## Metabolite changes in Aeromonas veronii C4 lacking tmRNA (ssrA deletion) versus wild type

tmRNA, encoded by the ssrA gene, rescues ribosomes stalled on defective messages through trans-translation, tagging the incomplete protein for degradation and freeing the ribosome. In Aeromonas veronii C4, deleting ssrA slows protein synthesis and increases the formation of persister cells that survive the beta-lactam antibiotic cefotaxime. Deletion and wild-type cells were grown for 20 hours, extracted with cold organic solvent, and profiled by untargeted HILIC LC-MS.

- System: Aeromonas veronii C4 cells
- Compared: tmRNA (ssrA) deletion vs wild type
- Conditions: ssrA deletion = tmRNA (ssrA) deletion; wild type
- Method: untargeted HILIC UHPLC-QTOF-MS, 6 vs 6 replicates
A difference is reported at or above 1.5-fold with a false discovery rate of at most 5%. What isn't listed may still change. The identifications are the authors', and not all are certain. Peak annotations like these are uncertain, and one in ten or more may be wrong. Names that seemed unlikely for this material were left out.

Of 48 compounds compared, 4 were higher and 1 lower in “ssrA deletion” than in “wild type”.

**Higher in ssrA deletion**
- Val-Ile	3.1×, 6/6 agree
- Arg-Glu	2.5×, 6/6 agree
- Uridine	2.4×, 6/6 agree
- Phenylalanine	2×, 6/6 agree

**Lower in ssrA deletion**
- Deoxyadenosine	1.9×, 6/6 agree

The dipeptides Val-Ile and Arg-Glu, uridine and phenylalanine are higher in the deletion strain, and deoxyadenosine is lower. The deletion strain is a single previously constructed mutant compared with its parent.